**Metabolites annotated in hybrid grouper skin epidermis by negative-mode HILIC LC-MS**

Skin was taken from the same body position of sibling Hulong hybrid groupers (female tiger grouper Epinephelus fuscoguttatus crossed with male giant grouper Epinephelus lanceolatus). The fish had normal colouring or abnormal pure white or pure yellow body colour, and all were raised under identical conditions. Epidermal tissue was extracted in cold methanol, acetonitrile and water, and polar metabolites were separated by hydrophilic interaction chromatography and detected as negative ions on an Orbitrap mass spectrometer. Names were assigned by matching fragmentation spectra to a spectral library.

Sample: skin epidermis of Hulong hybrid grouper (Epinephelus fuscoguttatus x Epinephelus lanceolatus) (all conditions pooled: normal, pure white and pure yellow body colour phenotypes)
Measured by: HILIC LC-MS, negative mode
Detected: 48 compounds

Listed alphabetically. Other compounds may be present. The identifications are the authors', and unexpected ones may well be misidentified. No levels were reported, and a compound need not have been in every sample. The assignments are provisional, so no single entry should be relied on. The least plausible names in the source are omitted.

2'-Deoxyinosine
2-Oxobutanoic acid
2-Oxoglutaric acid
3-Hydroxybutyric acid
3-Methyl-2-oxobutanoic acid
Adenine
ADP-ribose
Arachidonic acid
Ascorbic acid
Aspartic acid
beta-Alanine
Cholesterol sulfate
Citric acid
CMP-N-acetylneuraminic acid
FA 20:1
FA 20:2
Galactose
Glutamic acid
Glutathione disulfide
Guanine
Hypoxanthine
Inosine
Lactic acid
Linoleic acid
LPA 18:1
LPE 18:1
Malic acid
myo-Inositol
Myristic acid
N-Acetylalanine
N-Acetylaspartic acid
N-Acetylglucosamine 6-phosphate
N-Acetylneuraminic acid
Palmitic acid
Pantothenic acid
Phosphate
Phosphoethanolamine
Pyruvic acid
Riboflavin
Serine
Succinic acid
Taurine
Threonine
UDP-glucose
UDP-N-acetylgalactosamine
UMP
Uracil
Uridine

The annotations cover central carbon metabolism, including lactate, pyruvate and several citric acid cycle intermediates, along with purine and pyrimidine nucleosides and bases and free fatty acids. Nucleotide sugars such as UDP-glucose, UDP-N-acetylgalactosamine and CMP-N-acetylneuraminic acid were annotated, as was free N-acetylneuraminic acid. These are building blocks for glycosylation, which fits a mucus-secreting fish skin. The list pools all three colour phenotypes, so it does not tell them apart.